## Thioproline

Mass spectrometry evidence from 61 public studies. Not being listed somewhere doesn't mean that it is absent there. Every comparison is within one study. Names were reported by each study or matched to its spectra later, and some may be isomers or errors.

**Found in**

- blood plasma (Homo sapiens) — 11 studies
- blood serum (Mus musculus) — 7 studies
- blood serum (Homo sapiens) — 6 studies
- feces (Homo sapiens) — 4 studies
- liver (Mus musculus) — 4 studies
- urine (Homo sapiens) — 3 studies
- head (Drosophila melanogaster) — 2 studies
- cecal contents (Mus musculus) — 2 studies
- gastrocnemius muscle (Mus musculus) — 2 studies
- quadriceps muscle (Mus musculus) — 2 studies
- leaf (Amaranthus caudatus) — 1 study
- seed (Amaranthus caudatus) — 1 study
- leaf (Amaranthus cruentus) — 1 study
- seed (Amaranthus cruentus) — 1 study
- leaf (Amaranthus hypochondriacus) — 1 study
- seed (Amaranthus hypochondriacus) — 1 study
- whole body (Drosophila melanogaster) — 1 study
- feces (Felis catus) — 1 study
- HEK293 cells (Homo sapiens) — 1 study
- colon (Homo sapiens) — 1 study
- bronchial epithelial lining fluid (Homo sapiens) — 1 study
- Ramos cells (Homo sapiens) — 1 study
- B cells (Homo sapiens) — 1 study
- B cells (Homo sapiens with Human gammaherpesvirus 4) — 1 study
- breast milk (Homo sapiens) — 1 study
- skin (Homo sapiens) — 1 study
- patient-derived xenograft tumor (Homo sapiens with Mus musculus) — 1 study
- breast tumor (Homo sapiens) — 1 study
- meconium (Homo sapiens) — 1 study
- leukocytes (Homo sapiens) — 1 study
- MCF-7 cells (Homo sapiens) — 1 study
- MDA-MB-231 cells (Homo sapiens) — 1 study
- glioblastoma xenograft (Homo sapiens with Mus musculus) — 1 study
- pancreas (Homo sapiens) — 1 study
- MSIE cells (Mus musculus) — 1 study
- lung (Mus musculus) — 1 study
- blood plasma (Mus musculus) — 1 study
- lens (Mus musculus) — 1 study
- lens fiber cells (Mus musculus) — 1 study
- epididymal white adipose tissue (Mus musculus) — 1 study
- skeletal muscle (Mus musculus) — 1 study
- visceral white adipose tissue (Mus musculus) — 1 study
- prostate (Mus musculus) — 1 study
- placenta (Mus musculus) — 1 study
- fetal serum (Mus musculus) — 1 study
- cerebral cortex (Mus musculus) — 1 study
- embryonic fibroblasts (Mus musculus) — 1 study
- striatum (Mus musculus) — 1 study
- heart (Mus musculus) — 1 study
- feces (Mus musculus) — 1 study
- cecal content (Rattus norvegicus) — 1 study
- blood serum (Rattus norvegicus) — 1 study
- blood serum (Sus scrofa) — 1 study
- heart (Sus scrofa) — 1 study

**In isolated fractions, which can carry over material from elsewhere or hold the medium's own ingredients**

- cultured cells, culture medium (Morganella morganii) — 1 study
- cultured cells, culture medium (Proteus mirabilis) — 1 study
- cultured cells, culture medium (Providencia stuartii) — 1 study
- cultured cells, culture medium (Staphylococcus aureus) — 1 study

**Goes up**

- hearts of 15-week-old male FVB mice; ErbB2 knock-in plus ERRα knockout vs wild type: 2-fold (n=8)
- leaves of 2-month-old greenhouse-grown Amaranthus caudatus plants; cultivar Emerald Tassels vs Coral Fountain: 1.7-fold (n=3)
- lung of female ApoE-/- mice; cigarette smoke vs filtered air, 3 months: 1.6-fold (n=9)
- lung of female ApoE-/- mice; cigarette smoke vs filtered air, 6 months: 1.8-fold (n=9)
- dorsolateral prostate lobes of 24-week-old FVB mice; Hi-MYC vs wild type, both on high-fat diet: 1.5-fold (n=6)
- bodies (thorax and abdomen) of adult male Drosophila melanogaster (w1118CS); refed with glucose (1 h) vs fasted, on control diet: 3-fold (n=5)
- bodies (thorax and abdomen) of adult male Drosophila melanogaster (w1118CS); refed with glucose (1 h) vs fasted, after 7 days of high sugar diet: 1.5-fold (n=5)

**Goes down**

- cecal content of 7-week-old female C57BL/6 mice; Charles River (hyperparasitemia-susceptible) vs Jackson (resistant) vendor mice: 1.6-fold (n=6)
- cecal content of 7-week-old female C57BL/6 mice; Envigo (hyperparasitemia-susceptible) vs Jackson (resistant) vendor mice: 2.1-fold (n=6)
- feces of female C57BL/6J mice; antibiotic treatment vs untreated: 1.6-fold (n=8)
- heads of adult male Drosophila melanogaster (w1118CS); high sugar diet (7 days) vs control diet, both refed with glucose: 1.7-fold (n=5)
- lung of female ApoE-/- mice; smoking cessation after 3 months vs continued cigarette smoke, 6 months: 1.8-fold (n=9)
- pancreatic tissue from patients with pancreatic ductal adenocarcinoma; PDAC tumor vs non-tumor pancreatic tissue: 1.6-fold (n=33)